== Polar metabolites of mouse bone marrow-derived macrophages after IFN-γ priming, LPS or both (negative mode) ==

Mouse bone marrow-derived macrophages were left unstimulated, primed overnight with IFN-γ, stimulated for 6 h with bacterial lipopolysaccharide (LPS), or primed with IFN-γ and then given LPS. Both stimuli drive the pro-inflammatory (M1) state, and IFN-γ priming is known to amplify responses to LPS. Extracts were profiled by HILIC LC-MS in negative ion mode.

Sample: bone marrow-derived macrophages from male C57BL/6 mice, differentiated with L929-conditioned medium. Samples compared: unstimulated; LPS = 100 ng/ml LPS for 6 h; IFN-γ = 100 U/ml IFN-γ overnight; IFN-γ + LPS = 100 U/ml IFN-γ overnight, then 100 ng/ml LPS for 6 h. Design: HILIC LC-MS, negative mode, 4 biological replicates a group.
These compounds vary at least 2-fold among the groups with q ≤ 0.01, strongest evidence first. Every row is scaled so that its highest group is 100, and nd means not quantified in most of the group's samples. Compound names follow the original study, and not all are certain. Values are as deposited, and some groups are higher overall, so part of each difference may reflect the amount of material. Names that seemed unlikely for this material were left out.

Molecule,unstimulated,LPS,IFN-γ,IFN-γ + LPS
Itaconic acid,5,43,68,100
3-Phosphoglyceric acid,14,63,29,100
Uridine,100,76,10,13
"Fructose 1,6-bisphosphate",11,67,10,100
2-Oxoglutaric acid,21,100,36,95
UDP,24,82,56,100
Aspartic acid,46,48,100,73
Glycerol 3-phosphate,39,58,100,80

Itaconate climbs stepwise from unstimulated cells through the single stimuli and is highest after IFN-γ plus LPS. Fructose 1,6-bisphosphate and 3-phosphoglycerate peak in the two LPS-treated groups, which fits the glycolytic shift of activated macrophages. Uridine is highest in unstimulated cells and lowest in the two IFN-γ-treated groups.